Title: 3-[4-(Sulfooxy)phenyl]propanoic acid

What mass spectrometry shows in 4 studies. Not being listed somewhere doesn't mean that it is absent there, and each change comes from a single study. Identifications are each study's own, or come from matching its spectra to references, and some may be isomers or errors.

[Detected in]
blood serum (Mus musculus)  2 studies
blood serum (Homo sapiens)  1 study
feces (Mus musculus)  1 study